# Metabolites detected in human SK-OV-3 ovarian cancer cells, parental and olaparib-resistant, by negative-mode LC-MS

Human SK-OV-3 ovarian cancer cells, and a subline made resistant to the PARP inhibitor olaparib, were quenched, extracted in methanol–acetonitrile and surveyed by untargeted liquid chromatography–mass spectrometry in negative ion mode. Olaparib blocks poly(ADP-ribose) polymerase, which helps repair DNA single-strand breaks. The study links resistance to increased glutamine uptake through the transporter SLC1A5. The names listed here cover both cell types together.

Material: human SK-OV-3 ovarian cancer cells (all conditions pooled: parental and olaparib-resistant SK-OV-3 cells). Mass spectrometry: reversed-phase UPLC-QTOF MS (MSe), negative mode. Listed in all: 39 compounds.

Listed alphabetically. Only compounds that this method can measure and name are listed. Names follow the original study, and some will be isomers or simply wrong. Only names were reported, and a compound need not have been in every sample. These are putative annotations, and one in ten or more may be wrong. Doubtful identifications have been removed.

- 4'-Phosphopantothenic acid
- Adenosine
- ADP-ribose
- Coenzyme A
- Dephospho-CoA
- FAD
- FMN
- Glutamic acid
- Glutathione
- GMP
- Guanosine
- Leu-Leu
- LPC 18:1
- LPC 20:4
- LPE 16:0
- LPE 16:1
- LPE 18:0
- LPE 18:1
- LPE 18:2
- LPS 18:1
- Malic acid
- N-Acetylglutamic acid
- NAD+
- Ornithine
- Orotic acid
- Pantothenic acid
- PE 16:0_18:1
- PE 16:1_18:1
- PE 18:0_18:2
- Phenylalanine
- Phosphoserine
- Pyridoxal 5'-phosphate
- Pyrophosphate
- Taurine
- Tyrosine
- UDP-galactose
- UDP-N-acetylglucosamine
- UMP
- UTP

The list includes several intermediates of coenzyme A synthesis, from pantothenic acid through 4'-phosphopantothenic acid and dephospho-CoA to coenzyme A, along with the redox cofactors NAD+, FAD and FMN. Glutathione, glutamic acid and ornithine are present, as are the nucleotide sugars UDP-N-acetylglucosamine and UDP-galactose. Most of the lipids are lysophospholipids and phosphatidylethanolamines.